Title: Hydroxylysine

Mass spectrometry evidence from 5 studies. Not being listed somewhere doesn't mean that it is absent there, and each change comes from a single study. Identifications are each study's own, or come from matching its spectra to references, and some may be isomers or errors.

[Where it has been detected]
blood plasma (Gallus gallus); 1 study
blood plasma (Gallus gallus with Mycoplasma synoviae); 1 study
feces (Homo sapiens); 1 study
feces (Mus musculus); 1 study
renal cortex (Mus musculus); 1 study
renal medulla (Mus musculus); 1 study
endometrium (Sus scrofa); 1 study